# TG 46:4

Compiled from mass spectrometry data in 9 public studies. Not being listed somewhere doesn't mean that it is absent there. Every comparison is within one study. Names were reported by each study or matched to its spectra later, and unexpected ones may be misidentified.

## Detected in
  blood plasma (Homo sapiens) | 2 studies
  young adult (Caenorhabditis elegans) | 1 study
  cultured cells (Chaetoceros tenuissimus) | 1 study
  breast milk (Homo sapiens) | 1 study
  blood serum (Homo sapiens) | 1 study
  brown adipose tissue (Mus musculus) | 1 study
  ovary (Mytilus edulis) | 1 study
  testis (Mytilus edulis) | 1 study
  ocean water column (microbial community) | 1 study

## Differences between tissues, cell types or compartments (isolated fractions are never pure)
  ovary vs testis [Mytilus edulis]: 34x higher (n=43)